== Polar metabolites in rumen fluid of pasture-grazed Zhongdian yaks (Bos grunniens) ==

Rumen fluid was drawn by oral stomach tube from Zhongdian yak bulls that had grazed natural pasture all day for 60 days. The first portion was discarded to limit saliva. Polar small molecules were extracted and profiled by hydrophilic interaction liquid chromatography with tandem mass spectrometry in positive ion mode. The rumen fluid holds the products of a dense microbial community fermenting forage, alongside compounds that come directly from the plants eaten.

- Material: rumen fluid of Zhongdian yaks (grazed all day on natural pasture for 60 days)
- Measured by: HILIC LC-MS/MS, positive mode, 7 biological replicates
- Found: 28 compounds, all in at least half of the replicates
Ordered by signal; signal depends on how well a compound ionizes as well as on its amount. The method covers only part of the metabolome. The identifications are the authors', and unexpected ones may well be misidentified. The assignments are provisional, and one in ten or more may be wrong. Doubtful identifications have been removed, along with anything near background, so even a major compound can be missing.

rank	compound
1	Phenethylamine
2	Histamine
3	Carnitine
4	Hypoxanthine
5	Pipecolic acid
6	GABA
7	Choline
8	Glutamic acid
9	Methionine
10	Stachydrine
11	CAR 2:0
12	Adenine
13	Creatine
14	Betaine
15	Trigonelline
16	Lysine
17	Taurine
18	Tryptamine
19	Adenosine
20	Cytosine
21	N-Acetylputrescine
22	Nicotinic acid
23	Arginine
24	Deoxyadenosine
25	2-Aminobutyric acid
26	5-Aminopentanoic acid
27	Urocanic acid
28	Creatinine

Many of the compounds are decarboxylation products of amino acids: phenethylamine from phenylalanine, histamine from histidine, tryptamine from tryptophan, GABA from glutamate, and 5-aminopentanoic acid, which arises from lysine breakdown. All of these are typical of microbial amino acid fermentation. Plant-derived betaines such as stachydrine and trigonelline are also present and likely come from the forage.